# TG 20:4_30:0

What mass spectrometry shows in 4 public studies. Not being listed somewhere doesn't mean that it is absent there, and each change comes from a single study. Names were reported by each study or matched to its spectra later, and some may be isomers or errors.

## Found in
blood serum (Homo sapiens)  1 study
blood plasma (Homo sapiens)  1 study
breast cancer cell lines (Homo sapiens)  1 study
EO771 cells (Mus musculus)  1 study